== PE 18:0_20:4 ==

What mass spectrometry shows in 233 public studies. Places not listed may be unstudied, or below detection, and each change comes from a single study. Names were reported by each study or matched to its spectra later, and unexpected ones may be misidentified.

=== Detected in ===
• blood plasma (Homo sapiens): 20 studies
• liver (Mus musculus): 20 studies
• blood serum (Homo sapiens): 18 studies
• blood serum (Mus musculus): 16 studies
• brain (Mus musculus): 9 studies
• blood serum (Rattus norvegicus): 6 studies
• blood plasma (Mus musculus): 5 studies
• feces (Mus musculus): 5 studies
• breast milk (Homo sapiens): 4 studies
• heart (Mus musculus): 4 studies
• HCT116 cells (Homo sapiens): 3 studies
• cerebral cortex (Mus musculus): 3 studies
• gastrocnemius muscle (Mus musculus): 3 studies
• hippocampus (Mus musculus): 3 studies
• colon (Mus musculus): 3 studies
• blood plasma (Gallus gallus): 2 studies
• tear fluid (Homo sapiens): 2 studies
• lung (Mus musculus): 2 studies
• striatum (Mus musculus): 2 studies
• colon contents (Mus musculus): 2 studies
• tumor-associated macrophages (Mus musculus): 2 studies
• cecal contents (Mus musculus): 2 studies
• quadriceps muscle (Mus musculus): 2 studies
• liver (Rattus norvegicus): 2 studies
• blood serum (Sus scrofa): 2 studies
• skin (Anas platyrhynchos): 1 study
• embryo (Anopheles gambiae): 1 study
• coelomic fluid (Azumapecten farreri): 1 study
• blood serum (Bos taurus): 1 study
• jejunal contents (Bos taurus): 1 study
• colostrum (Bos taurus): 1 study
• mammary epithelial cells (Bos taurus): 1 study
• blood serum (Canis lupus familiaris): 1 study
• blood plasma (Canis lupus familiaris): 1 study
• lung (Canis lupus familiaris): 1 study
• lung (Canis lupus familiaris with Toxocara canis): 1 study
• semen (Capra hircus): 1 study
• blood serum (Capra hircus): 1 study
• CHO-K1 cells (Cricetulus griseus): 1 study
• kidney marrow (Danio rerio): 1 study
• feces (Felis catus): 1 study
• blood plasma (Gallus gallus with Mycoplasma synoviae): 1 study
• cecal contents (Gallus gallus): 1 study
• blood serum (Gallus gallus): 1 study
• larva (Heligmosomoides polygyrus): 1 study
• myometrium (Homo sapiens): 1 study
• carotid atherosclerotic plaque (Homo sapiens): 1 study
• nasal lavage fluid (Homo sapiens): 1 study
• HEK293T cells (Homo sapiens): 1 study
• Huh7 cells (Homo sapiens): 1 study
• iPSC-derived brain organoids (Homo sapiens): 1 study
• colostrum (Homo sapiens): 1 study
• colorectal tumor (Homo sapiens): 1 study
• breast cancer xenograft (Homo sapiens with Mus musculus): 1 study
• breast cancer xenograft (Homo sapiens with Mus musculus with Gallus gallus): 1 study
• diabetic foot ulcer (Homo sapiens with Staphylococcus aureus): 1 study
• feces (Homo sapiens): 1 study
• platelets (Homo sapiens): 1 study
• NCI-H460 cells (Homo sapiens): 1 study
• HEC-1-B cells (Homo sapiens): 1 study
• left atrial appendage (Homo sapiens): 1 study
• synovial fluid (Homo sapiens): 1 study
• N/TERT-1 cells (Homo sapiens): 1 study
• 786-O xenograft tumor (Homo sapiens with Mus musculus): 1 study
• glioma cells (Homo sapiens): 1 study
• cortical organoids (Homo sapiens): 1 study
• SH-SY5Y cells (Homo sapiens): 1 study
• gastric cancer cell lines (Homo sapiens): 1 study
• breast (Homo sapiens): 1 study
• bronchial epithelial lining fluid (Homo sapiens): 1 study
• sputum (Homo sapiens): 1 study
• Ramos cells (Homo sapiens): 1 study
• saliva (Homo sapiens): 1 study
• urine (Homo sapiens): 1 study
• B cells (Homo sapiens): 1 study
• B cells (Homo sapiens with Human gammaherpesvirus 4): 1 study
• PC-3M cells (Homo sapiens): 1 study
• skin (Homo sapiens): 1 study
• patient-derived xenograft tumor (Homo sapiens with Mus musculus): 1 study
• breast tumor (Homo sapiens): 1 study
• leukocytes (Homo sapiens): 1 study
• HepaRG cells (Homo sapiens): 1 study
• gingiva (Homo sapiens): 1 study
• meningioma (Homo sapiens): 1 study
• MCF-7 cells (Homo sapiens): 1 study
• MDA-MB-231 cells (Homo sapiens): 1 study
• HepG2 cells (Homo sapiens): 1 study
• glioblastoma xenograft (Homo sapiens with Mus musculus): 1 study
• OVCAR-8 cells (Homo sapiens): 1 study
• 786-O cells (Homo sapiens): 1 study
• corpus callosum (Homo sapiens): 1 study
• PANC-1 cells (Homo sapiens): 1 study
• SW1990 cells (Homo sapiens): 1 study
• pancreas (Homo sapiens): 1 study
• Panc 10.05 cells (Homo sapiens): 1 study
• breast cancer cell lines (Homo sapiens): 1 study
• ISE6 cells (Ixodes scapularis): 1 study
• ISE6 cells (Ixodes scapularis with Anaplasma phagocytophilum): 1 study
• ISE6 cells (Ixodes scapularis with Borrelia burgdorferi): 1 study
• ISE6 cells (Ixodes scapularis with Rickettsia buchneri): 1 study
• bone marrow-derived dendritic cells (Mus musculus): 1 study
• EO771 cells (Mus musculus): 1 study
• cancer-associated adipocytes (Mus musculus): 1 study
• BV-2 cells (Mus musculus): 1 study
• skin wound (Mus musculus): 1 study
• spleen B cells (Mus musculus): 1 study
• skin (Mus musculus): 1 study
• inguinal white adipose tissue (Mus musculus): 1 study
• tear fluid (Mus musculus): 1 study
• MSIE cells (Mus musculus): 1 study
• C2C12 cells (Mus musculus): 1 study
• hepatocytes (Mus musculus): 1 study
• milk (Mus musculus): 1 study
• CD4+ T cells (Mus musculus): 1 study
• colon contents (Mus musculus with Toxoplasma gondii): 1 study
• subcutaneous adipose tissue (Mus musculus): 1 study
• renal proximal tubule cells (Mus musculus): 1 study
• intestinal contents (Mus musculus): 1 study
• intestinal contents (Mus musculus with Escherichia coli): 1 study
• stomach (Mus musculus): 1 study
• lens (Mus musculus): 1 study
• epididymal white adipose tissue (Mus musculus): 1 study
• skeletal muscle (Mus musculus): 1 study
• visceral white adipose tissue (Mus musculus): 1 study
• CD8-positive T cells (Mus musculus): 1 study
• embryonic stem cells (Mus musculus): 1 study
• prostate (Mus musculus): 1 study
• placenta (Mus musculus): 1 study
• fetal serum (Mus musculus): 1 study
• kidney (Mus musculus): 1 study
• embryonic fibroblasts (Mus musculus): 1 study
• testis (Mus musculus): 1 study
• RAW264.7 cells (Mus musculus): 1 study
• glioma (Mus musculus): 1 study
• bone marrow-derived megakaryocytes (Mus musculus): 1 study
• megakaryocytes (Mus musculus): 1 study
• retina (Mus musculus): 1 study
• blood serum (Mus musculus with Babesia microti): 1 study
• articular cartilage (Mus musculus): 1 study
• alveolar macrophages (Mus musculus): 1 study
• blood plasma (Ovis aries): 1 study
• skeletal muscle satellite cells (Ovis aries): 1 study
• left ventricle (Papio anubis): 1 study
• cecal content (Rattus norvegicus): 1 study
• trigeminal nucleus caudalis (Rattus norvegicus): 1 study
• blood plasma (Rattus norvegicus): 1 study
• cardiomyocytes (Rattus norvegicus): 1 study
• backfat (Sus scrofa): 1 study
• milk (Sus scrofa): 1 study
• heart (Sus scrofa): 1 study
• liver (Sus scrofa): 1 study
• blubber (Tursiops truncatus): 1 study

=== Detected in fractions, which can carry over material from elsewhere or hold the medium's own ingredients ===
• Huh7 cells, Golgi apparatus (Homo sapiens): 1 study
• adipocytes, culture medium (Homo sapiens): 1 study
• brain, crude synaptosomal fraction (Rattus norvegicus): 1 study
• brain, synaptosomes (Rattus norvegicus): 1 study
• brain, synaptic junctions (Rattus norvegicus): 1 study

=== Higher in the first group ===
• high-fat diet vs normal chow diet — serum of Sprague-Dawley rats — 1.8x (n=6)
• high-fat diet vs standard diet, wild type — blood serum of adult male C57BL/6J mice — 2x (n=4)
• high-fat diet vs standard diet, NQO1 transgenic — blood serum of adult male C57BL/6J mice — 1.6x (n=5)
• fatal vs asymptomatic COVID-19 — serum of adult COVID-19 patients without major comorbidities — 2.1x (n=16)
• Envigo (hyperparasitemia-susceptible) vs Jackson (resistant) vendor mice — blood serum of 7-week-old female C57BL/6 mice — 1.7x (n=6)
• high-fat diet vs control diet — feces of mice — 9.4x (n=3)
• antibiotic treatment vs untreated — feces of female C57BL/6J mice — 14x (n=8)
• high-fat diet vs control diet — liver of mice — 2.1x (n=3)
• day 7 thrombopoietin culture vs freshly isolated day 0 — megakaryocytes from bone marrow of C57BL/6J mice — 1.5x (n=3)
• PDAC tumor vs non-tumor pancreatic tissue — pancreatic tissue from patients with pancreatic ductal adenocarcinoma — 1.8x (n=33)
• high-fat diet vs standard diet, wild type — skeletal muscle of adult male C57BL/6J mice — 2.4x (n=5)
• high-fat diet vs standard diet, NQO1 transgenic — skeletal muscle of adult male C57BL/6J mice — 2.7x (n=5)

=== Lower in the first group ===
• oxymatrine 160 mg/kg (8 weeks) vs untreated, both on high-fat diet — serum of Sprague-Dawley rats — 1.7x (n=6)
• 96 h after activation vs naive (0 h) — splenic CD8+ T cells from 8-week-old C57BL/6J mice, cultured in vitro — 2.6x (n=3)
• methionine-choline deficient diet vs control diet — liver of mice — 1.8x (n=6)
• FSG67 vs DMSO vehicle, both 7 days with thrombopoietin — megakaryocytes from bone marrow of C57BL/6J mice — 3.2x (n=3)
• Triacsin C vs DMSO vehicle, both 7 days with thrombopoietin — megakaryocytes from bone marrow of C57BL/6J mice — 2.6x (n=3)
• 1 µM IKE vs DMSO (24 h) — human SU-DHL-6 diffuse large B cell lymphoma cells — 1.6x (n=3)